## p-Cresol glucuronide

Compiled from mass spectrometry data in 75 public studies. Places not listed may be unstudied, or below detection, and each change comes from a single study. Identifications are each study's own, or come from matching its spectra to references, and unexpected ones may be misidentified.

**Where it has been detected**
* blood serum (Mus musculus) [25 studies]
* blood plasma (Homo sapiens) [10 studies]
* blood serum (Homo sapiens) [9 studies]
* urine (Homo sapiens) [6 studies]
* blood serum (Rattus norvegicus) [6 studies]
* liver (Mus musculus) [5 studies]
* blood plasma (Mus musculus) [2 studies]
* blood serum (Ovis aries) [2 studies]
* blood plasma (Rattus norvegicus) [2 studies]
* urine (Rattus norvegicus) [2 studies]
* blood serum (Bos taurus) [1 study]
* blood plasma (Bos taurus) [1 study]
* blood serum (Capra hircus) [1 study]
* kidney (Homo sapiens) [1 study]
* feces (Homo sapiens) [1 study]
* blood plasma (Homo sapiens with Trypanosoma brucei) [1 study]
* intestinal contents (Mus musculus) [1 study]
* colon contents (Mus musculus) [1 study]
* feces (Mus musculus) [1 study]
* skeletal muscle (Mus musculus) [1 study]
* visceral white adipose tissue (Mus musculus) [1 study]
* esophagus (Rattus norvegicus) [1 study]
* blood plasma (Sus scrofa) [1 study]
* heart (Sus scrofa) [1 study]

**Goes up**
* Pangxiejiao extract 1 g/kg/d vs none, both on high-fat high-fructose diet — blood plasma of male Sprague-Dawley rats — 1.7-fold (n=6)
* TDP-43 ALS model vs wild type — blood plasma of 12-week-old C57BL/6J mice — 5.9-fold (n=8)
* control purified diet vs chow, at baseline (0 h) — blood serum of mice — 25-fold (n=5)
* ketogenic diet vs chow, at baseline (0 h) — blood serum of mice — 3.7-fold (n=5)
* high-fat diet vs normal diet, both with LPS — blood serum of LPS-treated mice — 11-fold (n=6)
* chronic kidney disease vs healthy — human serum — 80-fold (n=9)
* heat stress vs normal control — blood serum of dairy goats — 4.3-fold (n=6)
* high-fat diet vs standard diet, wild type — blood serum of adult male C57BL/6J mice — 1.8-fold (n=4)
* end-stage renal disease vs healthy — blood serum of adults — 100-fold (n=68)

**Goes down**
* high-fat high-fructose diet vs basal diet (10 weeks) — blood plasma of male Sprague-Dawley rats — 2.9-fold (n=6)
* transplant recipients at acute GvHD onset vs healthy sibling donors — EDTA blood plasma of adults — 7.8-fold (n=12)
* ketogenic diet vs control purified diet, at baseline (0 h) — blood serum of mice — 3.4-fold (n=5)
* Baoyuan Decoction vs untreated, both in forced-swimming fatigue — serum of Sprague-Dawley rats — 2-fold (n=3)
* broad-spectrum antibiotics vs untreated, both uninfected — blood serum of female C57BL/6 mice — quantified only in uninfected control (n=6)